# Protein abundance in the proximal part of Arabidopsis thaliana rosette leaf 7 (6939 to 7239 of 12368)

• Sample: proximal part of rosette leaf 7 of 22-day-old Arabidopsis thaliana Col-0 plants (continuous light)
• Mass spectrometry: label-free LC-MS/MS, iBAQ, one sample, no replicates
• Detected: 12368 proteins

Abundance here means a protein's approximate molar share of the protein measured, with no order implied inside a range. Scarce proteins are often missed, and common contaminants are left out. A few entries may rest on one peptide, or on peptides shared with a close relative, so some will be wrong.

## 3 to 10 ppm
gene	accession	protein
4CL2	Q9S725	4-coumarate--CoA ligase 2
AAAS	Q8GWR1	Aladin
AAE14	Q8VYJ1	2-succinylbenzoate--CoA ligase, chloroplastic/peroxisomal
ABCI21	Q9XF19	ABC transporter I family member 21
ADT3	Q9ZUY3	Arogenate dehydratase 3, chloroplastic
AGD3	Q5W7F2	ADP-ribosylation factor GTPase-activating protein AGD3
AHP5	Q8L9T7	Histidine-containing phosphotransfer protein 5
ALKBH10B	Q9ZT92	RNA demethylase ALKBH10B
ALPHA-ADR	Q8LPL6	AP-2 complex subunit alpha-1
At1g03760	AT1G03760	Prefoldin chaperone subunit family protein
At1g06510	AT1G06510	Uncharacterized protein
At1g06720	AT1G06720	P-loop containing nucleoside triphosphate hydrolases superfamily protein
At1g07210	AT1G07210	Small ribosomal subunit protein bS18c
At1g09500	AT1G09500	AT1G09500 protein
At1g13130	AT1G13130	At1g13130
At1g14300	AT1G14300	Protein HGH1 homolog
At1g16680	AT1G16680	Chaperone DnaJ-domain superfamily protein
At1g20410	AT1G20410	tRNA pseudouridine(55) synthase
At1g22660	AT1G22660	Polynucleotide adenylyltransferase family protein
At1g22800	O80543	Putative methyltransferase At1g22800, mitochondrial
AT1G24560	AT1G24560	
At1g28510	AT1G28510	(thale cress) hypothetical protein
At1g30680	B5X582	Twinkle homolog protein, chloroplastic/mitochondrial
At1g33290	AT1G33290	P-loop containing nucleoside triphosphate hydrolases superfamily protein
At1g34300	Q9XID3	G-type lectin S-receptor-like serine/threonine-protein kinase At1g34300
At1g57790	Q9FVS1	F-box/kelch-repeat protein At1g57790
At1g61690	AT1G61690	At1g61690
At1g62150	AT1G62150	Mitochondrial transcription termination factor family protein
At1g63830	AT1G63830	PLAC8 family protein
At1g67325	Q8GZ43	RanBP2-type zinc finger protein At1g67325
At1g70280	AT1G70280	NHL domain-containing protein
At1g71070	AT1G71070	At1g71070/F23N20_6
At1g72175	AT1G72175	E3 ubiquitin-protein ligase RNF170-like protein (DUF 1232)
At1g73820	AT1G73820	RNA polymerase II subunit A C-terminal domain phosphatase SSU72
At1g75030	AT1G75030	TLP-3
At1g76460	AT1G76460	AT1G76460 protein
AT1G79070	AT1G79070	
At1g79270	AT1G79270	YTH domain-containing family protein
At1g79390	AT1G79390	(thale cress) hypothetical protein
At1g80890	AT1G80890	(thale cress) hypothetical protein
At2g03140	AT2G03140	Alpha/beta-Hydrolases superfamily protein
At2g04570	Q9SJB4	GDSL esterase/lipase At2g04570
At2g04740	Q9SJ85	BTB/POZ domain-containing protein At2g04740
At2g05250	AT2G05250	Uncharacterized protein At2g05250
At2g19870	AT2G19870	rRNA methyltransferase 1, mitochondrial
At2g24330	Q9ZQ34	Uncharacterized protein At2g24330
At2g27500	Q9ZQG9	Glucan endo-1,3-beta-glucosidase 14
At2g31710	AT2G31710	Vacuolar ATPase assembly integral membrane protein VMA21 homolog
At2g32870	AT2G32870	TRAF-like family protein
At2g34740	O64583	Probable protein phosphatase 2C 28
At2g37990	Q9SH88	Ribosome biogenesis regulatory protein homolog
At2g38465	AT2G38465	Expressed protein
At2g44970	AT2G44970	Uncharacterized protein At2g44970
At2g46915	AT2G46915	DUF3754 family protein, putative (DUF3754)
At3g01930	AT3G01930	Major facilitator superfamily protein
At3g03010	AT3G03010	peptidyl-tRNA hydrolase
At3g03320	AT3G03320	ASCH domain-containing protein
At3g03560	AT3G03560	Uncharacterized protein
At3g03590	AT3G03590	DM2 domain-containing protein
At3g04640	AT3G04640	At3g04640
At3g04820	AT3G04820	Pseudouridine synthase family protein
At3g07565	AT3G07565	Myb-like domain-containing protein
At3g08020	AT3G08020	PHD finger family protein
At3g10970	AT3G10970	Haloacid dehalogenase-like hydrolase (HAD) superfamily protein
At3g13700	AT3G13700	RNA-binding (RRM/RBD/RNP motifs) family protein
At3g15351	AT3G15351	Uncharacterized protein
At3g15450	AT3G15450	Aluminum induced protein with YGL and LRDR motifs
At3g15940	AT3G15940	Glycosyl transferase family 1 domain-containing protein
At3g17365	AT3G17365	S-adenosyl-L-methionine-dependent methyltransferases superfamily protein
At3g24315	AT3G24315	Sec20 C-terminal domain-containing protein
At3g27390	Q8GUM4	Uncharacterized membrane protein At3g27390
At3g29075	AT3G29075	Glycine-rich protein
AT3G48770	AT3G48770	
At3g52050	AT3G52050	Uncharacterized protein At3g52050
At3g52220	AT3G52220	(thale cress) hypothetical protein
At3g57320	AT3G57320	Threonine-tRNA ligase 2
At3g61480	AT3G61480	Quinoprotein amine dehydrogenase, beta chain-like RIC1-like guanyl-nucleotide exchange factor
At4g00300	AT4G00300	Malectin-like domain-containing protein
At4g04750	Q8GXK5	Sugar transporter ERD6-like 14
At4g12600	AT4G12600	Ribosomal protein L7Ae/L30e/S12e/Gadd45 family protein
At4g15010	AT4G15010	AT4G15010 protein
At4g18070	AT4G18070	AT4G18070 protein
At4g23330	AT4G23330	BLOC-1-related complex subunit 6 C-terminal helix domain-containing protein
At4g24175	AT4G24175	Uncharacterized protein
At4g33380	AT4G33380	Apple domain-containing protein
At5g03610	Q9LZS7	GDSL esterase/lipase At5g03610
At5g06440	AT5G06440	AT5G06440 protein
At5g08270	AT5G08270	C5orf35
AT5G10700	AT5G10700	
At5g11640	AT5G11640	Thioredoxin superfamily protein
At5g14600	AT5G14600	tRNA (adenine(58)-N(1))-methyltransferase
At5g16030	AT5G16030	Mental retardation GTPase activating protein
AT5G17930	AT5G17930	
At5g20400	AT5G20400	(thale cress) hypothetical protein
At5g22050	AT5G22050	(thale cress) hypothetical protein
At5g22140	AT5G22140	FAD/NAD(P)-binding oxidoreductase family protein
At5g32450	AT5G32450	RRM domain-containing protein
At5g37070	AT5G37070	(thale cress) hypothetical protein
AT5G37480	AT5G37480	
At5g42170/At5g42160	Q9FHW9	GDSL esterase/lipase At5g42170
At5g46850	AT5G46850	Phosphatidylinositol-glycan biosynthesis class X-like protein
AT5G46870	AT5G46870	
AT5G47020	AT5G47020	
At5g50900	AT5G50900	Uncharacterized protein At5g50900
At5g53800	AT5G53800	Uncharacterized protein
At5g59610	AT5G59610	Uncharacterized protein At5g59610
At5g62660	Q9LV12	Putative F-box protein At5g62660
AT5G64420	AT5G64420	
At5g66910	Q9FKZ0	Probable disease resistance protein At5g66910
ATTI2	O22866	Defensin-like protein 193
AUG3	Q0WQE7	AUGMIN subunit 3
BBR	Q9LT17	E3 ubiquitin ligase BIG BROTHER-related
BCDH BETA1	Q9SAV3	2-oxoisovalerate dehydrogenase subunit beta 1, mitochondrial
BGLU25	O82772	Probable inactive beta-glucosidase 25
BOP1	F4IH25	Ribosome biogenesis protein BOP1 homolog
BSH	P93045	Chromatin structure-remodeling complex protein BSH
CCC1	Q2UVJ5	Cation-chloride cotransporter 1
CID4	Q94AM9	Polyadenylate-binding protein-interacting protein 4
CIPK8	Q9STV4	CBL-interacting serine/threonine-protein kinase 8
CXE11	Q9LK21	Probable carboxylesterase 11
CXIP4	Q84Y18	CAX-interacting protein 4
CYCT1-5	Q9FKE6	Cyclin-T1-5
CYP71B13	P58050	Cytochrome P450 71B13
CYP90A1	Q42569	3beta,22alpha-dihydroxysteroid 3-dehydrogenase
DER1	Q8VZU9	Derlin-1
DER2.2	Q9ZS88	Derlin-2.2
DIR19	Q9C523	Dirigent protein 19
EEN	Q8RWS0	Protein EIN6 ENHANCER
ELC	Q9LHG8	Protein ELC
ELP5	F4IQJ2	Elongator complex protein 5
EMB2750	Q9SQU6	Pentatricopeptide repeat-containing protein At3g06430, chloroplastic
EML1	Q9C7C4	Protein EMSY-LIKE 1
ESP4	AT5G01400	
FAB1D	Q9XID0	Putative 1-phosphatidylinositol-3-phosphate 5-kinase FAB1D
FAH1	O48916	Dihydroceramide fatty acyl 2-hydroxylase FAH1
FH10	Q9SRR2	Formin-like protein 10
FHA2	Q9SFV2	FHA domain-containing protein FHA2
FUT4	Q9SJP2	Probable fucosyltransferase 4
GASA7	O82328	Gibberellin-regulated protein 7
GAUT13	Q0WV13	Probable galacturonosyltransferase 13
GET1	Q1H5D2	Protein GET1
GLO4	Q9LJH5	Peroxisomal (S)-2-hydroxyacid oxidase GLO4
GR1	Q9ZRT1	Protein gamma response 1
GSTF12	Q9FE46	Glutathione S-transferase F12
HAT4	Q05466	Homeobox-leucine zipper protein HAT4
HRD1A	Q9LW77	ERAD-associated E3 ubiquitin-protein ligase HRD1A
ICMEL1	Q8VYP9	Probable isoprenylcysteine alpha-carbonyl methylesterase ICMEL1
IF3-1	Q6NLP2	Translation initiation factor IF3-1, mitochondrial
IQD3	Q9FT53	Protein IQ-DOMAIN 3
IQM3	Q9LFA4	IQ domain-containing protein IQM3
IRX15	Q9SNE5	Protein IRREGULAR XYLEM 15
IRX9H	Q9SXC4	Probable beta-1,4-xylosyltransferase IRX9H
JMJ21	Q9M9E8	Lysine-specific demethylase JMJ21
JMJ24	F4HZD1	E3 ubiquitin-protein ligase JMJ24
KIN14M	P46864	Kinesin-like protein KIN-14M
KU70	Q9FQ08	ATP-dependent DNA helicase 2 subunit KU70
LIGB	Q949R4	Extradiol ring-cleavage dioxygenase
LIP2P	Q948J9	Octanoyltransferase LIP2p, chloroplastic
LSM3A	Q9LMN4	Sm-like protein LSM3A
LUP1	Q9C5M3	Lupeol synthase 1
LYK3	F4IB81	LysM domain receptor-like kinase 3
MAMYB	Q9ASQ2	Transcription factor MAMYB
MAP65-6	Q9SIS3	65-kDa microtubule-associated protein 6
MES12	Q940H7	Putative methylesterase 12, chloroplastic
MIP2	Q9FIN7	MAG2-interacting protein 2
MVD2	F4JCU3	Diphosphomevalonate decarboxylase MVD2, peroxisomal
NCS1	Q9LZD0	Purine-uracil permease NCS1
NFD5	Q8LEZ4	Small ribosomal subunit protein mS77 (rPPR2)
NIC2	Q9FMX7	Nicotinamidase 2
NOB1	Q9FLL1	RNA-binding NOB1-like protein
NRG2	Q93YU8	Nitrate regulatory gene2 protein
NRPB7	P38421	DNA-directed RNA polymerase II subunit 7
NTMC2TYPE5.1	AT1G50260	
NUP133	F4IGA5	Nuclear pore complex protein NUP133
NUP35	O04326	Nuclear pore complex protein NUP35
OFUT30	Q1JPM5	O-fucosyltransferase 30
P23-2	Q6ID70	Co-chaperone protein p23-2
PAT09	Q8VYS8	Probable protein S-acyltransferase 9
PCMP-H61	Q9FJY7	Pentatricopeptide repeat-containing protein At5g66520
PCMP-H90	Q9LYU9	Pentatricopeptide repeat-containing protein At5g13270, chloroplastic
PDLP5	Q8GUJ2	Plasmodesmata-located protein 5
PER52	Q9FLC0	Peroxidase 52
PGL1	Q9LMX8	Probable 6-phosphogluconolactonase 1
PIP5K8	Q8RY89	Phosphatidylinositol 4-phosphate 5-kinase 8
PPA4	Q9LFF9	Soluble inorganic pyrophosphatase 4
PPT2	Q8H0T6	Phosphoenolpyruvate/phosphate translocator 2, chloroplastic
PUB42	Q9CAA7	Putative U-box domain-containing protein 42
PUMP2	Q9ZWG1	Mitochondrial uncoupling protein 2
PUX7	Q94JZ8	Plant UBX domain-containing protein 7
RDM4	Q8GYP3	RNA-directed DNA methylation 4
RFC5	Q9CAQ8	Replication factor C subunit 5
RGLG1	Q9SS90	E3 ubiquitin-protein ligase RGLG1
RLP34	Q9SRL2	Receptor-like protein 34
RNR2A	P50651	Ribonucleoside-diphosphate reductase small chain A
RPL2-N	P93311	Large ribosomal subunit protein uL2mz, N-terminal part
RPL35D	Q9LZ41	Large ribosomal subunit protein uL29w
RPS16B	Q9M8X9	Small ribosomal subunit protein uS9y
RPT6B	Q94BQ2	26S proteasome regulatory subunit 8 homolog B
SBT3.5	Q9MAP7	Subtilisin-like protease SBT3.5
SGS3	Q9LDX1	Protein SUPPRESSOR OF GENE SILENCING 3
SHM5	Q9SVM4	Serine hydroxymethyltransferase 5
SHM7	Q84WV0	Serine hydroxymethyltransferase 7
SKIP28	Q9ZU90	F-box protein SKIP28
SMP2	O23174	Pre-mRNA-splicing factor SLU7-B
STP14	Q8GW61	Sugar transport protein 14
SUN2	Q9SG79	SUN domain-containing protein 2
SUVH1	Q9FF80	Histone-lysine N-methyltransferase, H3 lysine-9 specific SUVH1
SWI3A	Q8W475	SWI/SNF complex subunit SWI3A
SYN4	Q8W1Y0	Sister chromatid cohesion 1 protein 4
TCP23	Q9LQF0	Transcription factor TCP23
TFCC	Q9SMR2	Tubulin-folding cofactor C
TIO	Q2QAV0	Serine/threonine-protein kinase TIO
TOL5	Q9FFQ0	TOM1-like protein 5
TRM11	AT3G26410	
TSC10A	Q0WRJ2	3-dehydrosphinganine reductase TSC10A
UBC32	Q9LSP7	Ubiquitin-conjugating enzyme E2 32
UBP9	Q93Y01	Ubiquitin carboxyl-terminal hydrolase 9
UCH1	Q9FFF2	Ubiquitin carboxyl-terminal hydrolase
UGT73C5	Q9ZQ94	UDP-glycosyltransferase 73C5
UGT76C5	Q9FI97	UDP-glycosyltransferase 76C5
UPL6	Q8RWB8	E3 ubiquitin-protein ligase UPL6
UTR6	Q9C5H6	CMP-sialic acid transporter 3
WIP3	Q94AV5	WPP domain-interacting protein 3
XLG3	Q9C516	Extra-large guanine nucleotide-binding protein 3
YAK1	Q8RWH3	Dual specificity protein kinase YAK1 homolog
YY1	Q2V3L3	Zinc finger transcription factor YY1

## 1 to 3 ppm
gene	protein_id	protein_name
4CL4	Q9LU36	4-coumarate--CoA ligase 4
5MMP	Q9ZUJ5	Metalloendoproteinase 5-MMP
At1g14390	Q9M9S4	Probable LRR receptor-like serine/threonine-protein kinase At1g14390
At1g32730	AT1G32730	Electron carrier/iron ion-binding protein
At1g52420	AT1G52420	(thale cress) hypothetical protein
At1g68580	AT1G68580	Agenet and bromo-adjacent homology (BAH) domain-containing protein
AT1G70480	AT1G70480	
At1g74300	AT1G74300	Alpha/beta-Hydrolases superfamily protein
At1g80270	Q9C977	Pentatricopeptide repeat-containing protein At1g80270, mitochondrial
At2g16860	AT2G16860	Pre-mRNA-splicing factor SYF2
At2g32000	F4ISQ7	DNA topoisomerase 3-beta
At2g36480	AT2G36480	Uncharacterized protein At2g36480
At2g39400	AT2G39400	Serine aminopeptidase S33 domain-containing protein
At3g11620	AT3G11620	Alpha/beta-Hydrolases superfamily protein
At3g12590	AT3G12590	Uncharacterized protein
At3g13150	Q9LK58	Pentatricopeptide repeat-containing protein At3g13150
At3g21390	Q8RXZ9	Mitochondrial thiamine diphosphate carrier 1
At3g28540	Q9LH82	AAA-ATPase At3g28540
AT3G44850	AT3G44850	
At3g48120	AT3G48120	Serine/arginine-rich splicing factor
At3g59470	AT3G59470	(thale cress) hypothetical protein
At4g04614	AT4G04614	At4g04614
At4g04790	Q6NQ81	Pentatricopeptide repeat-containing protein At4g04790, mitochondrial
At4g11800	AT4G11800	Uncharacterized protein AT4g11800
At4g16580	Q9SUK9	Probable protein phosphatase 2C 55
At4g18460	AT4G18460	D-aminoacyl-tRNA deacylase
At4g19450	AT4G19450	Major facilitator superfamily protein
At4g30825	O65567	Pentatricopeptide repeat-containing protein At4g30825, chloroplastic
At4g33690	AT4G33690	At4g33690
At5g12240	AT5G12240	Uncharacterized protein
At5g19750	AT5G19750	Peroxisomal membrane 22 kDa (Mpv17/PMP22) family protein
At5g49530	AT5G49530	SIN-like family protein
AT5G51260	AT5G51260	
AUXI1	Q9SU08	Auxilin-related protein 1
BRIZ2	O80996	BRAP2 RING ZnF UBP domain-containing protein 2
BZIP68	Q84LG2	bZIP transcription factor 68
CCR4-6	Q8VYU4	Carbon catabolite repressor protein 4 homolog 6
CKB3	O81275	Casein kinase II subunit beta-3
COP1	P43254	E3 ubiquitin-protein ligase COP1
CSLA2	Q9FNI7	Glucomannan 4-beta-mannosyltransferase 2
EMB2756	AT1G34550	
EOL1	F4JF14	Protein ENHANCER OF LHP1 1
ERF043	Q9M080	Ethylene-responsive transcription factor ERF043
FPP6	Q9C698	Filament-like plant protein 6
GALT1	Q8L7F9	Beta-1,3-galactosyltransferase GALT1
HAT2	P46601	Homeobox-leucine zipper protein HAT2
HMT3	Q8LAX0	Homocysteine S-methyltransferase 3
INDH	O49472	Iron-sulfur protein required for NADH dehydrogenase, mitochondrial
ING2	B3H615	PHD finger protein ING2
LSG1-1	Q9SHS8	GTPase LSG1-1
MED23	F4I4P3	Mediator of RNA polymerase II transcription subunit 23
MFDR	Q8W3L1	NADPH:adrenodoxin oxidoreductase, mitochondrial
NRPB10	Q8LFJ6	DNA-directed RNA polymerases II, IV and V subunit 10
NUDT9	Q8VYR2	Nudix hydrolase 9
OCP3	Q8H0V5	Protein OVEREXPRESSOR OF CATIONIC PEROXIDASE 3
OFUT16	Q949U4	O-fucosyltransferase 16
PAO3	Q9LYT1	Polyamine oxidase 3
PP2C42	Q0V7V2	Probable protein phosphatase 2C 42
PUP18	Q9C508	Probable purine permease 18
PYL4	O80920	Abscisic acid receptor PYL4
RLF	Q9LXD1	Cytochrome b5 domain-containing protein RLF
RNR1	Q9SJ20	Ribonucleoside-diphosphate reductase large subunit
rps12-A	P62126	Small ribosomal subunit protein uS12cz/uS12cy
RPS15AE	Q9M0E0	Small ribosomal subunit protein uS8my
RZ1B	O22703	Glycine-rich RNA-binding protein RZ1B
SAC5	Q8RW97	Phosphoinositide phosphatase SAC5
SD25	Q8RWZ5	G-type lectin S-receptor-like serine/threonine-protein kinase SD2-5
SDH4	Q941A0	Succinate dehydrogenase subunit 4, mitochondrial
SDH7B	Q3E870	Succinate dehydrogenase subunit 7B, mitochondrial
TIM10	Q9ZW33	Mitochondrial import inner membrane translocase subunit TIM10
TOPP4	P48484	Serine/threonine-protein phosphatase PP1 isozyme 4
UBP5	O22207	Ubiquitin carboxyl-terminal hydrolase 5
VPS28-1	O65421	Vacuolar protein sorting-associated protein 28 homolog 1
WHY2	Q8VYF7	Single-stranded DNA-binding protein WHY2, mitochondrial
WPP1	Q9FMH6	WPP domain-containing protein 1